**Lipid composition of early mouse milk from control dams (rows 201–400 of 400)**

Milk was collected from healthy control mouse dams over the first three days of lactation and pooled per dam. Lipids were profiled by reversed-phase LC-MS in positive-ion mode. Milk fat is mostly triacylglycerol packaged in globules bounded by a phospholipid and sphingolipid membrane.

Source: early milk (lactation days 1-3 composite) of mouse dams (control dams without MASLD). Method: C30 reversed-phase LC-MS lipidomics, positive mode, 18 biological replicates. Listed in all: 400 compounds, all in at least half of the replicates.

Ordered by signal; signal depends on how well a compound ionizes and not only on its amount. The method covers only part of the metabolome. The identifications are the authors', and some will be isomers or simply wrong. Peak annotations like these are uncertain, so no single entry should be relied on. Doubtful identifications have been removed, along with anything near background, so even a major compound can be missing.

* CE 18:3
* MG 22:5
* PC 18:1_22:5
* CE 17:0
* TG 14:0_18:2_18:2
* MG 18:2
* CE 20:5
* MG 18:0
* TG 18:1_18:1_22:6
* PC 16:1_20:3
* PC 16:1_18:0
* PC 16:1_18:1
* DG 8:0_18:2
* DG 14:0_18:2
* PC 18:1_20:4
* CE 24:1
* PC 18:2_20:3
* DG 16:0_18:2
* DG 18:1_18:1
* CE 22:6
* DG 12:0_18:3
* DG 15:0_16:0
* DG 18:0_18:0
* PC 14:0_18:2
* CE 20:4
* PC 16:0_20:3
* CE 16:1
* PE 16:0_16:1
* DG 12:0_12:0
* PC 18:0_20:1
* LPC 18:2
* PC 14:0_20:4
* DG 14:1_18:1
* MG 20:0
* PE 16:1_18:2
* DG 18:0_20:3
* PC 14:0_18:1
* PC 14:0_22:4
* MG 16:1
* MG 15:0
* DG 18:2_18:2
* DG 14:0_16:0
* MG 20:1
* SM 18:2;O2/16:0
* PC 14:1_18:1
* DG 18:0_18:3
* DG 12:0_20:4
* PC 16:1_22:6
* DG 18:0_18:2
* MG 22:6
* DG 8:0_18:1
* CE 16:0
* PC 16:0_22:5
* PE 18:1_18:3
* PC 16:0_20:1
* PC 18:2_18:2
* DG 12:0_18:0
* MG 10:0
* CE 18:2
* CE 14:0
* MG 17:0
* DG 18:2_20:3
* LPC 22:0
* DG 18:2_18:3
* MG 20:3
* PE 16:0_20:5
* PC 18:2_20:4
* PE 18:0_20:3
* MG 12:0
* DG 12:0_18:2
* PC 18:2_18:3
* DG 12:0_14:0
* MG 16:0
* DG 8:0_16:0
* PC 18:0_20:5
* PC 18:0_20:4
* PC 16:1_22:5
* LPC 18:3
* SM 18:1;O2/16:0
* PE 18:1_22:5
* PE 16:0_18:3
* PE 16:0_20:4
* PC 14:1_18:2
* PC 14:0_20:5
* PE 18:0_22:4
* LPC 20:0
* DG 18:2_20:0
* PE 18:0_18:0
* SM 18:1;O2/22:0
* PC 18:0_22:6
* SM 18:1;O2/26:0
* LPC 20:3
* DG 18:2_20:5
* LPC 22:5
* LPC 14:0
* DG 12:0_15:0
* LPC 18:0
* PC 16:0_20:5
* MG 14:0
* PE 18:1_18:1
* LPC 16:0
* SM 18:1;O2/24:1
* DG 10:0_16:0
* SM 18:1;O2/18:0
* PC 18:1_20:3
* PE 18:0_18:1
* PE 16:0_20:1
* PC 16:1_20:4
* MG 22:4
* SM 18:2;O2/24:1
* PE 16:0_20:3
* PI 16:0_18:1
* PE 18:1_20:5
* PC 15:0_18:1
* LPE 16:1
* PC 18:1_20:1
* DG 18:0_18:1
* SM 18:1;O2/24:0
* PE 18:2_18:2
* PC 18:1_22:4
* LPC 20:4
* HexCer 18:1;O2/18:0
* PE 16:1_22:6
* PE 16:1_18:0
* PI 18:1_18:1
* SM 18:2;O2/24:0
* PC 16:0_18:0
* PC 18:0_18:3
* Cer 18:1;O2/24:1
* PI 16:0_16:0
* PE 14:0_22:6
* PC 14:0_18:3
* PE 16:0_18:0
* DG 10:0_18:1
* PE 18:1_18:2
* PE 18:0_22:5
* LPC 18:1
* HexCer 18:1;O2/24:0
* SM 18:2;O2/18:0
* HexCer 18:2;O2/24:0
* PE 18:1_22:6
* LPE 16:0
* PE 18:1_20:3
* PE 18:0_22:6
* LPE 20:4
* PE 17:0_18:2
* LPC 20:1
* Cer 18:1;O2/22:0
* Cer 18:2;O2/24:1
* PE 16:0_18:1
* LPC 22:4
* Cer 18:1;O2/18:0
* PC 18:0_18:1
* SM 18:1;O2/22:1
* Cer 18:1;O2/22:1
* LPC 14:1
* PI 16:1_18:0
* LPC 12:0
* LPE 18:2
* SM 18:2;O2/22:0
* LPE 20:3
* LPC 20:5
* HexCer 18:1;O2/24:1
* LPC 22:6
* PE 16:0_22:4
* Cer 18:1;O2/16:0
* SM 18:1;O2/26:1
* PE 18:0_20:4
* PI 18:0_22:6
* LPE 14:1
* HexCer 18:1;O2/20:0
* LPE 22:5
* Cer 18:2;O2/24:0
* PS 18:0_20:4
* PI 18:1_22:6
* SM 18:2;O2/20:0
* LPE 18:1
* PI 16:0_22:6
* PI 18:0_18:2
* LPE 14:0
* LPE 20:0
* PS 18:0_18:1
* PS 18:1_18:2
* HexCer 18:1;O2/22:0
* Cer 18:1;O2/20:0
* Cer 18:1;O2/26:1
* HexCer 18:1;O2/22:1
* HexCer 16:1;O2/22:0
* PS 16:0_20:4
* HexCer 18:2;O2/24:1
* Cer 18:1;O2/24:0
* PS 18:1_18:1
* LPE 22:6
* HexCer 18:1;O2/16:0
* Cer 18:1;O2/26:0
* Cer 18:2;O2/22:0
* LPE 12:0
* HexCer 18:2;O2/18:0
* HexCer 18:2;O2/16:0
* HexCer 18:2;O2/22:0